3-Hydroxybutyrylglycine

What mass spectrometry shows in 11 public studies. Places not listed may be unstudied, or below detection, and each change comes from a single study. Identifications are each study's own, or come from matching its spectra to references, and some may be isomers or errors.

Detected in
  blood plasma (Homo sapiens): 6 studies
  blood serum (Homo sapiens): 1 study
  skin (Homo sapiens): 1 study
  pancreas (Homo sapiens): 1 study
  liver (Mus musculus): 1 study
  quadriceps muscle (Mus musculus): 1 study

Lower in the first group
  high-fat high-sucrose diet vs low-fat low-sucrose diet — liver of C57BL/6 mice — 1.8-fold (n=8)
  acute wound edge day 1 vs unwounded skin — skin biopsies from the lower leg of older human adults — 1.8-fold (n=13)
  acute wound edge day 7 vs unwounded skin — skin biopsies from the lower leg of older human adults — 2.8-fold (n=13)
  chronic venous ulcer edge vs unwounded skin — skin biopsies from the lower leg of older human adults — 8.8-fold (n=9)